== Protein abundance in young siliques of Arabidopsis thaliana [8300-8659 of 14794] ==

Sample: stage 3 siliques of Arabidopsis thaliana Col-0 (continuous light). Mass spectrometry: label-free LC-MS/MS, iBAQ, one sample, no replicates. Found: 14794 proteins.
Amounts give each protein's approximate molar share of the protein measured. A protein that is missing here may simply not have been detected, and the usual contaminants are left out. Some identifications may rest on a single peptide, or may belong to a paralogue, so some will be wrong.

Gene	Protein	Abundance (ppm)
APUM23	Pumilio homolog 23	5.4
At4g39420	Spatacsin carboxy-terminus protein	5.4
At5g12440	Zinc finger CCCH domain-containing protein 55	5.4
At2g44510	Protein BCCIP homolog	5.4
At5g06420	Zinc finger CCCH domain-containing protein 51	5.4
At3g09480	Histone H2B.5	5.4
CHR24	Protein CHROMATIN REMODELING 24	5.4
CML26	Probable calcium-binding protein CML26	5.4
AT3G17750		5.4
B1L	Protein BYPASS1-LIKE	5.4
At2g32500	At2g32500	5.4
At5g08320	At5g08320	5.4
CHR17	ISWI chromatin-remodeling complex ATPase CHR17	5.4
HVT1	DExH-box ATP-dependent RNA helicase DExH6	5.4
At1g13160	Protein SDA1	5.4
At2g35430	Zinc finger CCCH domain-containing protein 28	5.4
At3g55350	Protein ALP1-like	5.4
At2g24970	Protein FAM33A	5.4
POT3	Potassium transporter 3	5.4
MT2A	Metallothionein-like protein 2A	5.4
At5g24010	Probable receptor-like protein kinase At5g24010	5.4
At3g27610	At3g27610	5.4
At2g27090	At2g27090	5.4
VAL1	B3 domain-containing transcription repressor VAL1	5.4
At1g07650	Probable LRR receptor-like serine/threonine-protein kinase At1g07650	5.4
At1g13000	Transmembrane protein, putative (DUF707)	5.4
At3g55960	(thale cress) hypothetical protein	5.4
At3g21610	Acid phosphatase/vanadium-dependent haloperoxidase-related protein	5.4
At5g52010	C2H2-type domain-containing protein	5.4
PAH2	Phosphatidate phosphatase PAH2	5.3
At1g70280	NHL domain-containing protein	5.3
OGG1	N-glycosylase/DNA lyase OGG1	5.3
At1g11940	Core-2/I-branching beta-1,6-N-acetylglucosaminyltransferase family protein	5.3
SAT2	Serine acetyltransferase 2	5.3
CPLS1	ATP-dependent Clp protease adapter protein CLPS1, chloroplastic	5.3
NDX	Nodulin homeobox	5.3
At3g14780	Callose synthase	5.3
At5g45510	Probable disease resistance protein At5g45510	5.3
SKI2	DExH-box ATP-dependent RNA helicase DExH11	5.3
AT3G11950		5.3
At2g03290	Transmembrane emp24 domain-containing protein p24delta8	5.3
At3g25470	RNA-binding S4 domain-containing protein	5.3
At1g17520	Telomere repeat-binding factor 4	5.3
At5g56140	KH domain-containing protein At5g56140	5.3
At2g19400	non-specific serine/threonine protein kinase	5.3
SEC1A	Berberine bridge enzyme-like 1	5.3
At3g08620	KH domain-containing protein At3g08620	5.3
APC6	Anaphase-promoting complex subunit 6	5.3
PEP5	Elicitor peptide 5	5.3
At5g11600	Uncharacterized protein At5g11600	5.3
AT5G54100		5.3
AT4G169907		5.3
At3g56720	Pre-mRNA-splicing factor	5.3
PLP3A	Thioredoxin domain-containing protein PLP3A	5.3
TIFY7	Protein TIFY 7	5.3
LA2	La protein 2	5.3
At3g26700	non-specific serine/threonine protein kinase	5.3
LYK5	Protein LYK5	5.3
At1g56080	(thale cress) hypothetical protein	5.3
CBSDUFCH1	Putative DUF21 domain-containing protein At3g13070, chloroplastic	5.3
At1g47450	Prolamin-like protein (DUF784)	5.3
UGT71C5	UDP-glycosyltransferase 71C5	5.3
TPS21	Alpha-humulene/(-)-(E)-beta-caryophyllene synthase	5.3
CDC48B	Cell division control protein 48 homolog B	5.3
At3g12860	Nucleolar protein 56	5.3
AAE2	Isovalerate--CoA ligase AAE2	5.3
UBP9	Ubiquitin carboxyl-terminal hydrolase 9	5.3
At1g31175	COX assembly mitochondrial protein	5.3
PNSB4	Photosynthetic NDH subunit of subcomplex B 4, chloroplastic	5.3
At2g29210	Putative proline-rich protein	5.3
At2g27385	At2g27385	5.3
SP1L2	Protein SPIRAL1-like 2	5.2
At5g10630	Uncharacterized protein At5g10630	5.2
At4g26220	Probable caffeoyl-CoA O-methyltransferase At4g26220	5.2
At5g22140	FAD/NAD(P)-binding oxidoreductase family protein	5.2
WOX13	WUSCHEL-related homeobox 13	5.2
AT4G38500		5.2
emb1273		5.2
PBL1	Probable serine/threonine-protein kinase PBL1	5.2
RDM3	Protein RNA-directed DNA methylation 3	5.2
At4g25315	Uncharacterized protein	5.2
At4g01650	Polyketide cyclase / dehydrase and lipid transport protein	5.2
sks10		5.2
DTX46	Protein DETOXIFICATION 46, chloroplastic	5.2
ATRX	Protein CHROMATIN REMODELING 20	5.2
At5g49945	Uncharacterized protein At5g49945	5.2
NLP4	Protein NLP4	5.2
AT5G42860		5.2
At5g06240	Emb2735	5.2
CSTF77	Cleavage stimulation factor subunit 77	5.2
At5g52380	CCHC-type domain-containing protein	5.2
GTE2	Transcription factor GTE2	5.2
UBC16	Probable ubiquitin-conjugating enzyme E2 16	5.2
ndhN	NAD(P)H-quinone oxidoreductase subunit N, chloroplastic	5.2
At2g32910	Uncharacterized protein At2g32910	5.2
SAP6	Zinc finger A20 and AN1 domain-containing stress-associated protein 6	5.2
SAMBA	Protein SAMBA	5.2
VP22-1	Vacuolar protein sorting-associated protein 22 homolog 1	5.2
At5g36100	Transmembrane protein	5.2
At1g30760	Monolignol oxidoreductase AtBBE-like 13	5.2
PER51	Peroxidase 51	5.2
At2g32150	Haloacid dehalogenase-like hydrolase (HAD) superfamily protein	5.2
At4g25290	DNA photolyase	5.2
AT3G08670		5.2
DTX44	Protein DETOXIFICATION 44, chloroplastic	5.2
RS40	Serine/arginine-rich splicing factor RS40	5.2
At4g20325	Ribonuclease H2 subunit B	5.2
At3g14090	Exocyst subunit Exo70 family protein	5.2
CLC-A	Chloride channel protein CLC-a	5.1
GH3.17	Indole-3-acetic acid-amido synthetase GH3.17	5.1
BLH10	BEL1-like homeodomain protein 10	5.1
At1g17820	At1g17820	5.1
ADO1	Adagio protein 1	5.1
MND1	Meiotic nuclear division protein 1 homolog	5.1
DTX40	Protein DETOXIFICATION 40	5.1
LWD2	WD repeat-containing protein LWD2	5.1
LAC6	Laccase-6	5.1
AT5G13240		5.1
At1g69818	Defensin-like protein 34	5.1
At2g44660	Dolichyl pyrophosphate Glc1Man9GlcNAc2 alpha-1,3-glucosyltransferase	5.1
GRDP1	Glycine-rich domain-containing protein 1	5.1
At3g53010	Carbohydrate esterase, putative (DUF303)	5.1
At1g12760	E3 ubiquitin-protein ligase At1g12760	5.1
At5g18250	Transmembrane protein	5.1
PER67	Peroxidase 67	5.1
At1g11330	G-type lectin S-receptor-like serine/threonine-protein kinase At1g11330	5.1
PP2CA	Protein phosphatase 2C 37	5.1
At2g32030	Acyl-CoA N-acyltransferases (NAT) superfamily protein	5.1
CRRSP38	Cysteine-rich repeat secretory protein 38	5.1
At5g45590	(thale cress) hypothetical protein	5.1
ATG5	Autophagy protein 5	5.1
At4g22530	S-adenosyl-L-methionine-dependent methyltransferases superfamily protein	5.1
THG1	tRNA(His) guanylyltransferase 1	5.1
At5g04520	3-oxoacyl-[acyl-carrier-protein] synthase-like protein	5.1
PDS5D	Sister chromatid cohesion protein PDS5 homolog D	5.1
At1g51720	glutamate dehydrogenase (NADP(+))	5.1
At5g10290	Probable LRR receptor-like serine/threonine-protein kinase At5g10290	5.1
BHLH140	Transcription factor bHLH140	5.1
NPF5.1	Protein NRT1/ PTR FAMILY 5.1	5.1
At3g51640	Stress response NST1-like protein	5.1
At4g27750	ISI1	5.1
At5g23610	PTC1-like winged helix-turn-helix domain-containing protein	5.1
CLC-G	Putative chloride channel-like protein CLC-g	5.1
DOF4.6	Dof zinc finger protein DOF4.6	5.1
PME53	Probable pectinesterase 53	5.1
FTSHI3	Probable inactive ATP-dependent zinc metalloprotease FTSHI 3, chloroplastic	5.1
At1g31410	Uncharacterized protein At1g31410	5.1
ATR3	NADPH-dependent diflavin oxidoreductase 1	5.1
TIO	Serine/threonine-protein kinase TIO	5.1
AVT6A	Amino acid transporter AVT6A	5.1
At3g19080	SWIB complex BAF60b domain-containing protein	5.1
At4g13600	Carbohydrate-binding X8 domain superfamily protein	5.1
DJ1C	Protein DJ-1 homolog C	5.1
At1g08125	S-adenosyl-L-methionine-dependent methyltransferases superfamily protein	5.1
GATA24	GATA transcription factor 24	5.1
At5g28220	ER membrane protein complex subunit 2	5.1
At5g20190	Tetratricopeptide repeat (TPR)-like superfamily protein	5.1
At5g19230	Uncharacterized GPI-anchored protein At5g19230	5.1
At3g07820	Polygalacturonase	5.1
CFM3A	CRM-domain containing factor CFM3A, chloroplastic/mitochondrial	5.1
DOX2	Alpha-dioxygenase 2	5.1
EPS1	Protein ENHANCED PSEUDOMONAS SUSCEPTIBILITY 1	5
At3g52040	(thale cress) hypothetical protein	5
GDP1	G-patch domain-containing protein 1	5
LPPE1	Lipid phosphate phosphatase epsilon 1, chloroplastic	5
At5g48970	Mitochondrial thiamine diphosphate carrier 2	5
CML38	Calcium-binding protein CML38	5
At1g21010	(thale cress) hypothetical protein	5
KIN7E	Kinesin-like protein KIN-7E	5
OCP3	Protein OVEREXPRESSOR OF CATIONIC PEROXIDASE 3	5
NAC017	NAC domain-containing protein 17	5
PME59	Probable pectinesterase/pectinesterase inhibitor 59	5
PRAF1	PH, RCC1 and FYVE domains-containing protein 1	5
At1g31310	At1g31310	5
NRPE7	DNA-directed RNA polymerase V subunit 7	5
TOP2	DNA topoisomerase 2	5
EFR	LRR receptor-like serine/threonine-protein kinase EFR	5
AT5G63060		5
SOT12	Cytosolic sulfotransferase 12	5
At3g12650	Transmembrane protein	5
At5g13950	DEUBAD domain-containing protein	5
At1g24300	GYF domain-containing protein	5
At2g42885	Defensin-like protein 54	5
At1g27300	F17L21.9	5
At4g06744	Uncharacterized protein At4g06744	5
TTM2	Inorganic pyrophosphatase TTM2	5
SPL8	Squamosa promoter-binding-like protein 8	5
SIS8	Probable serine/threonine-protein kinase SIS8	5
RBL19	Rhomboid-like protein 19	5
BPM5	BTB/POZ and MATH domain-containing protein 5	5
At4g10730	Uncharacterized protein AT4g10730	5
CDKE-1	Cyclin-dependent kinase E-1	5
At5g11960	Probable magnesium transporter NIPA9	5
IP5P3	Type IV inositol polyphosphate 5-phosphatase 3	5
PRA1H	PRA1 family protein H	5
At2g22270	Hematological/neurological-like protein	5
ALIS1	ALA-interacting subunit 1	5
XLG3	Extra-large guanine nucleotide-binding protein 3	5
PERK15	Proline-rich receptor-like protein kinase PERK15	5
At5g27970	ARM repeat superfamily protein	5
At4g23740	Probable inactive receptor kinase At4g23740	5
GBF3	G-box-binding factor 3	5
At5g49100	Vitellogenin-like protein	5
4CL2	4-coumarate--CoA ligase 2	5
ASF1B	Histone chaperone ASF1B	5
ERDJ3A	DnaJ protein ERDJ3A	5
NEDP1	NEDD8-specific protease 1	5
At4g12830	AT4g12830/T20K18_180	5
FLZ2	FCS-Like Zinc finger 2	5
At4g12580	At4g12580	4.9
HHP1	Heptahelical transmembrane protein 1	4.9
UGT71B7	UDP-glycosyltransferase 71B7	4.9
At5g55860	WEB family protein At5g55860	4.9
PCH1	Protein PHOTOPERIODIC CONTROL OF HYPOCOTYL 1	4.9
At1g35340	ATP-dependent protease La (LON) domain protein	4.9
PYL5	Abscisic acid receptor PYL5	4.9
At1g05960	ARM repeat superfamily protein	4.9
RPI4	Probable ribose-5-phosphate isomerase 4, chloroplastic	4.9
DOF5.4	Dof zinc finger protein DOF5.4	4.9
At2g35800	EF-hand domain-containing protein	4.9
At1g54920	Uncharacterized protein At1g54920	4.9
At1g30280	Chaperone DnaJ-domain superfamily protein	4.9
AT5G47020		4.9
At4g28740	LOW PSII ACCUMULATION-like protein	4.9
AT3G07200		4.9
CYP71A25	Cytochrome P450 71A25	4.9
MLN51	Protein MLN51 homolog	4.9
At3g49320	Metal-dependent protein hydrolase	4.9
VPS35B	Vacuolar protein sorting-associated protein 35B	4.9
RST1	Protein RST1	4.9
CYP71B5	Cytochrome P450 71B5	4.9
TOPP5	Serine/threonine-protein phosphatase PP1 isozyme 5	4.9
DOF1.7	Dof zinc finger protein DOF1.7	4.9
At2g39170	(thale cress) hypothetical protein	4.9
ATOBGM	Probable GTP-binding protein OBGM, mitochondrial	4.9
TBL2	Protein trichome birefringence-like 2	4.9
PCMP-E15	Pentatricopeptide repeat-containing protein At2g35030, mitochondrial	4.9
AT3G09690		4.9
RH44	Putative DEAD-box ATP-dependent RNA helicase 44	4.9
At5g44410	Berberine bridge enzyme-like 27	4.9
B'ALPHA	Serine/threonine protein phosphatase 2A 57 kDa regulatory subunit B' alpha isoform	4.9
EXL5	Protein EXORDIUM-like 5	4.9
At2g29590	Acyl-coenzyme A thioesterase 13	4.9
B3GALT4	Probable beta-1,3-galactosyltransferase 4	4.9
RLP44	Receptor-like protein 44	4.9
PHR1	Protein PHOSPHATE STARVATION RESPONSE 1	4.9
CYSTM12	Protein CYSTEINE-RICH TRANSMEMBRANE MODULE 12	4.9
ETL1	Protein CHROMATIN REMODELING 19	4.9
At5g01090	Concanavalin A-like lectin family protein	4.9
WDS	WD repeat-containing protein WDS homolog	4.9
At1g75420	UDP-Glycosyltransferase superfamily protein	4.9
RL2	Protein RADIALIS-like 2	4.9
At2g27590	Expressed protein	4.9
At5g47790	Protein phosphatase 1 regulatory inhibitor subunit PPP1R8 homolog	4.9
AT5G50650		4.8
AT5G53920		4.8
GALT31A	Beta-1,6-galactosyltransferase GALT31A	4.8
PPC3	Phosphoenolpyruvate carboxylase 3	4.8
RRL	Protein RETARDED ROOT GROWTH-LIKE	4.8
MAN2	Mannan endo-1,4-beta-mannosidase 2	4.8
KAS	3-oxoacyl-[acyl-carrier-protein] synthase, mitochondrial	4.8
At3g15420	Transcription factor TFIIIC triple barrel domain-containing protein	4.8
At3g56680	Single-stranded nucleic acid binding R3H protein	4.8
At2g45460	SMAD/FHA domain-containing protein	4.8
At2g43320	(thale cress) hypothetical protein	4.8
TTL1	TPR repeat-containing thioredoxin TTL1	4.8
XBAT35	Putative E3 ubiquitin-protein ligase XBAT35	4.8
APC8	Anaphase-promoting complex subunit 8	4.8
JMJ27	Lysine-specific demethylase JMJ27	4.8
CSLC4	Xyloglucan glycosyltransferase 4	4.8
At1g14310	F14L17.7 protein	4.8
AT3G62200		4.8
At2g44770	ELMO/CED-12 family protein	4.8
UBP7	Ubiquitin carboxyl-terminal hydrolase 7	4.8
At1g23960	UPF0725 protein At1g23960	4.8
At1g77230	At1g77230	4.8
OCT1	Mitochondrial intermediate peptidase, mitochondrial	4.8
AHL8	AT-hook motif nuclear-localized protein 8	4.8
At1g73020	Anoctamin-like protein At1g73020	4.8
HMGB3	High mobility group B protein 3	4.8
SINAT2	E3 ubiquitin-protein ligase SINAT2	4.8
At5g41050	(thale cress) hypothetical protein	4.8
CG1	Zinc finger CCCH domain-containing protein 16	4.8
SERGT1	Peptidyl serine alpha-galactosyltransferase	4.8
POL2A	DNA polymerase epsilon catalytic subunit A	4.8
At1g64890	Probable folate-biopterin transporter 7	4.8
At1g51080	Golgin family A protein	4.8
At1g02890	AAA+ ATPase domain-containing protein	4.8
At3g48980	Uncharacterized protein At3g48980	4.8
At1g13520	(thale cress) hypothetical protein	4.8
AT3G13740		4.8
RING1A	Putative E3 ubiquitin-protein ligase RING1a	4.8
At3g62450	(thale cress) hypothetical protein	4.8
EML2	Protein EMSY-LIKE 2	4.8
At3g11880	AT3g11880/F26K24_17	4.8
At2g05590	TLDc domain-containing protein	4.8
At3g10130	Heme-binding-like protein At3g10130, chloroplastic	4.8
At3g26085	CAAX amino terminal protease family protein	4.8
CRK5	CDPK-related kinase 5	4.8
At3g05130	Uncharacterized protein	4.8
At1g06790	DNA-directed RNA polymerase subunit	4.8
At2g17140	Pentatricopeptide repeat-containing protein At2g17140	4.8
ACA9	Calcium-transporting ATPase 9, plasma membrane-type	4.8
At3g29760	Mitochondrial import inner membrane translocase subunit TIM50	4.8
At1g21400	2-oxoisovalerate dehydrogenase subunit alpha 1, mitochondrial	4.8
TPR16		4.8
At3g09860	Uncharacterized protein	4.8
TTL2	TPR repeat-containing thioredoxin TTL2	4.8
At2g35470	At2g35470	4.8
ADS3	Palmitoyl-monogalactosyldiacylglycerol delta-7 desaturase, chloroplastic	4.7
At1g08570	Thioredoxin-like 1-1, chloroplastic	4.7
PBS1	Serine/threonine-protein kinase PBS1	4.7
At2g32650	At2g32650	4.7
HEN4	KH domain-containing protein HEN4	4.7
MPK12	Mitogen-activated protein kinase 12	4.7
At5g19960	Glycine-rich RNA-binding protein, putative	4.7
At5g66150	Probable alpha-mannosidase At5g66150	4.7
At4g04670	tRNA wybutosine-synthesizing protein 2/3/4	4.7
At1g22440	Alcohol dehydrogenase-like 2	4.7
LNK1	Protein LNK1	4.7
AT5G11850		4.7
AT5G42760		4.7
At1g09370	Plant invertase/pectin methylesterase inhibitor superfamily protein	4.7
LCAT1	Lecithin-cholesterol acyltransferase-like 1	4.7
FIS1B	Mitochondrial fission 1 protein B	4.7
AT5G47950		4.7
APUM4	Pumilio homolog 4	4.7
ENY2	Transcription and mRNA export factor ENY2	4.7
CPK6	Calcium-dependent protein kinase 6	4.7
At3g57320	Threonine-tRNA ligase 2	4.7
RLT1	Homeobox-DDT domain protein RLT1	4.7
At4g28070	AFG1-like ATPase family protein	4.7
ARC3	Protein ACCUMULATION AND REPLICATION OF CHLOROPLASTS 3, chloroplastic	4.7
CEL3	Endoglucanase 9	4.7
TBL13	Protein trichome birefringence-like 13	4.7
At3g47670	pectinesterase	4.7
ARPC4	Actin-related protein 2/3 complex subunit 4	4.7
At1g32460	F5D14.24 protein	4.7
PETJ	Cytochrome c6, chloroplastic	4.7
At2g41020	Polyglutamine-binding protein 1	4.7
At4g32920	Uncharacterized protein AT4g32920	4.7
At5g52280	At5g52280	4.7
At5g16010	3-oxo-5-alpha-steroid 4-dehydrogenase family protein	4.7
At1g55830	(thale cress) hypothetical protein	4.7
SWEET4	Bidirectional sugar transporter SWEET4	4.7
SCAB3	Stomatal closure-related actin-binding protein 3	4.7
MKK6	Mitogen-activated protein kinase kinase 6	4.7
At3g10970	Haloacid dehalogenase-like hydrolase (HAD) superfamily protein	4.7
WRKY18	WRKY transcription factor 18	4.7
AT3G46930		4.7
At3g03828	Transmembrane protein	4.7
SPL5	Squamosa promoter-binding-like protein 5	4.7
At1g53440	Probable LRR receptor-like serine/threonine-protein kinase At1g53440	4.7
At1g76065	LYR motif-containing protein 2	4.7
ERG	GTP-binding protein ERG	4.7
FRS3	Protein FAR1-RELATED SEQUENCE 3	4.6
At1g19600	At1g19600	4.6
NTMC2T6.1	C2 domain-containing protein At1g53590	4.6
ACS12	Probable aminotransferase ACS12	4.6
ADF6	Actin-depolymerizing factor 6	4.6